Cer 36:1;O2

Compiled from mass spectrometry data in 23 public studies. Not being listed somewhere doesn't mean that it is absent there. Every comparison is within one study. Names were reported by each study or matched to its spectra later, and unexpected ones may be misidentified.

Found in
blood serum (Homo sapiens)	3 studies
blood plasma (Homo sapiens)	2 studies
liver (Mus musculus)	2 studies
liver (Aquarana catesbeiana)	1 study
skeletal muscle (Homo sapiens)	1 study
heart left ventricle (Homo sapiens)	1 study
breast milk (Homo sapiens)	1 study
THP-1 macrophages (Homo sapiens)	1 study
esophageal squamous cell carcinoma cells (Homo sapiens)	1 study
brain organoids (Homo sapiens)	1 study
gastrocnemius muscle (Mus musculus)	1 study
C2C12 cells (Mus musculus)	1 study
heart (Mus musculus)	1 study
blood serum (Mus musculus)	1 study
colon (Mus musculus)	1 study
colonic contents (Mus musculus)	1 study
inner ear (Mus musculus)	1 study
brown adipose tissue (Mus musculus)	1 study

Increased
GM-CSF bone marrow-derived dendritic cells from C57BL/6J mice | HSV-1 infection (18 h) vs mock | 2.3x (n=5)

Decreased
heart of mice | Taz knockout vs wild type, both on control chow | 3.1x (n=6)